Title: PE O-18:2_20:4

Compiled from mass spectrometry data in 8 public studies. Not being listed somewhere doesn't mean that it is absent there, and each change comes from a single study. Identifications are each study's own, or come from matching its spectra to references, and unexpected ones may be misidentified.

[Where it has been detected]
blood plasma (Homo sapiens) — 1 study
OVCAR-8 cells (Homo sapiens) — 1 study
corpus callosum (Homo sapiens) — 1 study
SW1990 cells (Homo sapiens) — 1 study
cecal contents (Mus musculus) — 1 study
bone marrow-derived osteoclasts (Mus musculus) — 1 study
medial prefrontal cortex (Mus musculus) — 1 study
kidney (Mus musculus) — 1 study